# Metabolite changes in Yulin black duck embryo skin from day 21 to day 27 (negative-mode LC-MS)

Skin from female Yulin black duck embryos at embryonic day 27, shortly before hatching, was compared with skin at day 21. The breed is known for its black skin. Metabolites were measured by untargeted reversed-phase LC-MS in negative ion mode.

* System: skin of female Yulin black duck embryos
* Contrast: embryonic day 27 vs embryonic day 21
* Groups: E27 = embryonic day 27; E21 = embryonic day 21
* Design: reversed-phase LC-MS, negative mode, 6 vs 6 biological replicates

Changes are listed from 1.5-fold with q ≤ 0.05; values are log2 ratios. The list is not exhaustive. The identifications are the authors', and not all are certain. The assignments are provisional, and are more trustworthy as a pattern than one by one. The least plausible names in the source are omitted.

Of 89 compounds tested, 3 were higher and 7 lower in “E27” than in “E21”.

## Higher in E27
* 2'-Deoxyinosine [+1.8]
* LPC 20:4 [+1.4]
* Cholesterol sulfate [+1.4]

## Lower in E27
* UDP-glucose [-5.5]
* UDP-N-acetylglucosamine [-4.5]
* PI 18:0_22:5 [-1.9]
* Phosphoethanolamine [-1.7]
* 2-Aminoadipic acid [-1.2]
* Guanosine [-1.2]
* Pantothenic acid [-1.1]

The strongest shifts are steep drops in UDP-glucose and UDP-N-acetylglucosamine, precursors for glycogen and glycan synthesis. Fewer compounds rise; among those that do are cholesterol sulfate, a lipid of the maturing epidermis, and LPC 20:4.